== Fecal polar metabolites in human infants at risk of allergy across the first year, by delivery mode and later allergy ==

Infants at familial risk of allergy, all exclusively breastfed for at least their first 16 weeks, gave stool samples before 16 weeks, at 6 months and at 12 months. Groups are split by delivery mode (vaginal or Caesarean) and by whether allergy developed during the first year. At 6 and 12 months, infants differing in complementary food, formula use and continued breastfeeding are pooled. Polar metabolites were measured by targeted LC-MS in positive ion mode.

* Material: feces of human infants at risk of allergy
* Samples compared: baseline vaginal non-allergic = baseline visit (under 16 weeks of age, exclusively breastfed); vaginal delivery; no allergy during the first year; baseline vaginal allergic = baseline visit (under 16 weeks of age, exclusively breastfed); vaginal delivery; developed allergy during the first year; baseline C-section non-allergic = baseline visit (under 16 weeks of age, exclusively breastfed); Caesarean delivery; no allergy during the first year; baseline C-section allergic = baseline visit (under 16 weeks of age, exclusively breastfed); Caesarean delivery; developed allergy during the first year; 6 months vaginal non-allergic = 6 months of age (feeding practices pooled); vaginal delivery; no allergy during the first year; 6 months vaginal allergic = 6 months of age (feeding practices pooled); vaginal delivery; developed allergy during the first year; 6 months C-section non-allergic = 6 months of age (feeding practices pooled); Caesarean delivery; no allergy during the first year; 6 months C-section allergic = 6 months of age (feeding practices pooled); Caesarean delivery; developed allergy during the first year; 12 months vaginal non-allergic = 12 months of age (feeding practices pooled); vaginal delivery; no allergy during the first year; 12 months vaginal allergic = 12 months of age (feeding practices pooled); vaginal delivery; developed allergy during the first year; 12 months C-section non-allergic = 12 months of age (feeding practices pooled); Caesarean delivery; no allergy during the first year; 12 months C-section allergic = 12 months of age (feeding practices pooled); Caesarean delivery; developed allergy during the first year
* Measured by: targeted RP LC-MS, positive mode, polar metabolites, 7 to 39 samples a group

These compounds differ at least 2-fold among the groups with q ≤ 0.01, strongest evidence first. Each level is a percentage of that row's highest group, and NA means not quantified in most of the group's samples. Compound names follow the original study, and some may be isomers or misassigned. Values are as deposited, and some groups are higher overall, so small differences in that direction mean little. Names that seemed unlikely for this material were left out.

Name,baseline vaginal non-allergic,baseline vaginal allergic,baseline C-section non-allergic,baseline C-section allergic,6 months vaginal non-allergic,6 months vaginal allergic,6 months C-section non-allergic,6 months C-section allergic,12 months vaginal non-allergic,12 months vaginal allergic,12 months C-section non-allergic,12 months C-section allergic
gamma-Glu-Gln,4,5,4,2,18,10,11,16,68,100,100,68
4-Guanidinobutanoic acid,6,4,5,6,9,21,9,13,71,100,46,50
4-Pyridoxic acid,18,14,7,8,42,45,22,22,100,100,60,74
Pipecolic acid,6,6,13,4,43,44,38,7,100,95,68,63
gamma-Glu-Ala,18,10,24,3,100,54,55,34,44,44,48,45
Methionine,29,17,18,18,70,56,25,30,91,98,100,73
CAR 10:0,42,15,10,83,29,19,30,100,<1,<1,4,20
CAR 12:0,19,13,11,19,40,27,25,100,3,1,12,44
Uracil,16,25,22,17,64,78,23,22,100,98,88,95
5-Methylcytidine,15,11,10,9,29,20,34,25,74,100,97,70
Valine,42,37,20,20,90,100,55,33,93,85,97,86
Methionine sulfoxide,31,25,27,25,38,38,25,22,86,100,75,63
Cytidine,15,21,6,5,56,48,52,14,68,36,61,100
Nicotinic acid,24,23,21,13,43,51,33,23,100,89,92,49
"N6,N6,N6-Trimethyllysine",14,12,13,13,27,32,42,21,100,65,52,65
1-Methylxanthine,23,24,17,12,96,48,53,54,97,91,100,84
5-Aminopentanoic acid,3,10,18,28,38,40,40,18,63,100,75,49
CAR 16:1,43,29,12,9,61,19,29,100,5,3,12,56
CAR 16:0,39,24,17,3,90,24,100,46,15,11,13,57
Xanthurenic acid,20,16,12,13,50,41,52,28,78,76,100,52
N-Acetylneuraminic acid,33,100,14,12,32,21,16,13,9,9,15,15
Guanine,27,20,13,11,92,78,56,26,100,100,95,68
5-Methyluridine,29,37,15,13,42,45,31,23,98,91,100,75
Deoxycarnitine,27,18,42,18,63,66,82,26,97,100,91,65
Kynurenine,24,20,28,15,67,44,48,27,92,80,100,83
4-Hydroxyproline,14,19,20,14,30,34,32,25,48,42,100,51
Guanidoacetic acid,12,19,28,20,40,44,47,50,60,100,61,59
CAR 14:0,28,22,14,13,62,18,33,100,6,7,10,84
Caffeine,78,98,100,54,45,37,34,38,25,9,15,9
Proline,46,29,15,10,100,67,40,35,34,32,34,67
N-Acetylputrescine,17,14,18,18,64,66,62,22,94,76,99,100
Gly-Pro,22,24,25,25,32,53,26,30,100,83,76,48
Homoarginine,36,25,46,27,51,59,57,26,93,100,71,76
N-Acetylglutamine,41,27,26,11,100,73,52,79,80,38,63,68
Agmatine,68,62,28,100,73,53,51,35,7,9,13,32
Thymine,29,31,21,23,54,57,30,43,55,76,50,100
Carnosine,24,25,37,27,29,39,37,34,100,57,64,95
Riboflavin,30,42,29,36,59,59,28,23,78,85,100,42
CAR 6:0,50,29,23,23,31,58,32,100,4,6,8,19
N-Acetyltryptophan,49,40,23,14,100,68,70,45,66,41,65,94
Xanthine,34,43,21,22,70,84,29,33,64,77,100,73
Argininosuccinic acid,31,22,41,31,56,37,37,71,91,100,79,78
Choline,81,66,100,63,66,69,42,67,33,22,39,30
8-Hydroxy-2'-deoxyguanosine,40,32,22,34,64,86,51,35,94,100,97,65
Betaine,34,87,51,70,63,90,52,100,41,10,51,98
Kynurenic acid,61,47,83,64,98,94,100,64,77,71,91,79

Gamma-glutamylglutamine, pipecolic acid, 4-guanidinobutanoate and 4-pyridoxic acid are low before 16 weeks and peak at 12 months. Caffeine follows the opposite course, being highest in the early samples. Medium- and long-chain acylcarnitines are mostly highest at 6 months and fall sharply by 12 months in most groups. The Caesarean allergic groups contain few infants, so their individual peaks, such as those of several acylcarnitines, are less reliable.